# TG 16:0_18:1_18:1

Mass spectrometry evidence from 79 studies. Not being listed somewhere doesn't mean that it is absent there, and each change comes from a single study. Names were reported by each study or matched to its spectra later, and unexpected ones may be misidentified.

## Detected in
• blood plasma (Homo sapiens) — 8 studies
• blood serum (Homo sapiens) — 6 studies
• liver (Mus musculus) — 4 studies
• heart (Mus musculus) — 4 studies
• blood plasma (Mus musculus) — 3 studies
• root (Arabidopsis thaliana) — 2 studies
• colon contents (Mus musculus) — 2 studies
• skin (Anas platyrhynchos) — 1 study
• embryo (Anopheles gambiae) — 1 study
• whole organism (Aphis gossypii) — 1 study
• seed (Arabidopsis thaliana) — 1 study
• coelomic fluid (Azumapecten farreri) — 1 study
• wing (Bombyx mori) — 1 study
• BmN cells (Bombyx mori) — 1 study
• whole organism (Caenorhabditis elegans) — 1 study
• lung (Canis lupus familiaris) — 1 study
• lung (Canis lupus familiaris with Toxocara canis) — 1 study
• CHO-K1 GS cells (Cricetulus griseus) — 1 study
• CHO-K1 cells (Cricetulus griseus) — 1 study
• kidney marrow (Danio rerio) — 1 study
• whole adult (Drosophila melanogaster) — 1 study
• cultured cells (Emiliania huxleyi) — 1 study
• cultured cells (Emiliania huxleyi with Emiliania huxleyi virus) — 1 study
• blood serum (Gallus gallus) — 1 study
• peripheral blood mononuclear cells (Homo sapiens) — 1 study
• HCT116 cells (Homo sapiens) — 1 study
• blood (Homo sapiens) — 1 study
• iPSC-derived brain organoids (Homo sapiens) — 1 study
• LIM1215 cells (Homo sapiens) — 1 study
• NCI-H460 cells (Homo sapiens) — 1 study
• HEC-1-B cells (Homo sapiens) — 1 study
• breast milk (Homo sapiens) — 1 study
• tear fluid (Homo sapiens) — 1 study
• saliva (Homo sapiens) — 1 study
• gingiva (Homo sapiens) — 1 study
• meningioma (Homo sapiens) — 1 study
• HepG2 cells (Homo sapiens) — 1 study
• OVCAR-8 cells (Homo sapiens) — 1 study
• 786-O cells (Homo sapiens) — 1 study
• corpus callosum (Homo sapiens) — 1 study
• PANC-1 cells (Homo sapiens) — 1 study
• SW1990 cells (Homo sapiens) — 1 study
• larva (Lysiphlebia japonica) — 1 study
• pupa (Lysiphlebia japonica) — 1 study
• colon (Mus musculus) — 1 study
• skin wound (Mus musculus) — 1 study
• spleen B cells (Mus musculus) — 1 study
• skin (Mus musculus) — 1 study
• hepatocytes (Mus musculus) — 1 study
• milk (Mus musculus) — 1 study
• colon contents (Mus musculus with Toxoplasma gondii) — 1 study
• brain (Mus musculus) — 1 study
• kidney (Mus musculus) — 1 study
• testis (Mus musculus) — 1 study
• cerebral cortex (Mus musculus) — 1 study
• retina (Mus musculus) — 1 study
• colon contents (Mus musculus with Trichinella spiralis) — 1 study
• articular cartilage (Mus musculus) — 1 study
• skeletal muscle satellite cells (Ovis aries) — 1 study
• left ventricle (Papio anubis) — 1 study
• backfat (Sus scrofa) — 1 study
• abdominal subcutaneous adipose tissue (Sus scrofa) — 1 study
• perivascular adipose tissue (Sus scrofa) — 1 study
• bone marrow adipose tissue (Sus scrofa) — 1 study
• mesenteric adipose tissue (Sus scrofa) — 1 study
• epicardial adipose tissue (Sus scrofa) — 1 study
• omental adipose tissue (Sus scrofa) — 1 study
• subcutaneous adipose tissue (Sus scrofa) — 1 study
• intermuscular adipose tissue (Sus scrofa) — 1 study
• mammary adipose tissue (Sus scrofa) — 1 study
• pericardial adipose tissue (Sus scrofa) — 1 study
• perirenal adipose tissue (Sus scrofa) — 1 study
• retroperitoneal adipose tissue (Sus scrofa) — 1 study
• spleen-associated adipose tissue (Sus scrofa) — 1 study
• liver (Sus scrofa) — 1 study
• larva (Tenebrio molitor) — 1 study
• berry (Vitis vinifera) — 1 study
• leaf (Zea mays) — 1 study

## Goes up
• high-MUFA diet vs low-fat diet, both at room temperature, in interscapular brown adipose tissue of mice: 2.3-fold (n=5)
• high-MUFA diet vs low-fat diet, both under cold exposure with calorie restriction, in interscapular brown adipose tissue of mice: 1.9-fold (n=5)
• palmitate (0.25 mM, 24 h) vs untreated, in human HepG2 hepatoma cells: 1.5-fold (n=3)
• high-fat diet vs normal control chow, in kidneys of 8-month-old female C57BL/6J mice: 2.6-fold (n=3)
• pupae vs 3-day-old larvae, in whole bodies of the parasitoid wasp Lysiphlebia japonica dissected from cotton-melon aphids: 4.4-fold (n=6)
• oxygen-induced retinopathy vs normal development, postnatal day 15, in retinas of C57BL/6J mouse pups: 1.6-fold (n=6)
• ire1a ire1b double mutant vs wild type, both on tunicamycin, in shoots of 14-day-old Arabidopsis thaliana seedlings grown in vitro: 1.8-fold (n=6)
• ferrostatin-1 plus IKE vs IKE alone (24 h), in human SU-DHL-6 diffuse large B cell lymphoma cells: 1.6-fold (n=3)

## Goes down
• acute Toxoplasma gondii ME49 infection (day 10) vs PBS-gavaged uninfected, in colonic contents of female C57BL/6J mice: 4.7-fold (n=6)
• maternal AgTL2 knockdown vs dsGFP control, embryos at 22-24 h after laying, in embryos laid by blood-fed Anopheles gambiae females: 2.4-fold (n=3)
• periodontitis vs periodontally healthy, in human gingival tissue biopsies: 1.6-fold (n=32)
• tunicamycin (100 ng/ml) vs DMSO, wild type, in roots of 14-day-old Arabidopsis thaliana seedlings grown in vitro: 4.6-fold (n=6)
• tunicamycin (100 ng/ml) vs DMSO, IRE1A-complemented double mutant, in roots of 14-day-old Arabidopsis thaliana seedlings grown in vitro: 3.7-fold (n=6)
• IRE1A-complemented vs ire1a ire1b double mutant, both on tunicamycin, in shoots of 14-day-old Arabidopsis thaliana seedlings grown in vitro: 2-fold (n=6)
• IRE1B-complemented vs ire1a ire1b double mutant, both on tunicamycin, in shoots of 14-day-old Arabidopsis thaliana seedlings grown in vitro: 1.6-fold (n=6)
• 1 µM IKE vs DMSO (24 h), in human SU-DHL-6 diffuse large B cell lymphoma cells: 1.6-fold (n=3)
• dry eye disease vs healthy, in human tear fluid collected on Schirmer strips: 1.6-fold (n=3)